== Lipids detected in negative ion mode in ethanolic extracts of Limnospira platensis biomass ==

Commercial dry biomass of the cyanobacterium Limnospira platensis (spirulina) was disrupted by repeated freeze-thaw cycles and ultrasound, freeze-dried and extracted with hot pressurised ethanol. The extract was profiled by reversed-phase liquid chromatography–mass spectrometry in negative ion mode, which favours free fatty acids and anionic lipids such as sulfolipids and phosphatidylglycerol. Without class-specific standards, signals compare only semi-quantitatively between lipid classes.

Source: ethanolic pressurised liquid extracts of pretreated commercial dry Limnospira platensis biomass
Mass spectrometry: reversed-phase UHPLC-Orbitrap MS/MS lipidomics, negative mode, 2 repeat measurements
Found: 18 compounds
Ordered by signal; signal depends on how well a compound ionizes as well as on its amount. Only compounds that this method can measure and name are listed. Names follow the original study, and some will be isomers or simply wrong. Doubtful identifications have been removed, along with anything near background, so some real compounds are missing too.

1. Palmitic acid
2. Linoleic acid
3. Oleic acid
4. SQDG 16:0_18:2
5. SQDG 16:0_16:0
6. MGDG 16:0_18:3
7. SQDG 16:0_18:1
8. SQDG 16:0_18:3
9. LPG 16:0
10. PG 16:0_18:2
11. SQDG 16:0_18:0
12. MGDG 16:0_18:2
13. PG 16:0_18:1
14. PG 16:0_16:0
15. MGDG 16:0_16:1
16. PG 16:0_16:1
17. Arachidic acid
18. Linolenic acid

Apart from the free fatty acids, the list is made up of sulfoquinovosyl diacylglycerols, monogalactosyl diacylglycerols and phosphatidylglycerols (one as the lyso form), nearly all carrying palmitate (16:0), the membrane lipid set typical of cyanobacterial thylakoids. Free fatty acids ionise very efficiently in negative mode, so their lead over intact lipids overstates their share of the extract. Replicates are repeat injections of extracts from a single commercial biomass lot.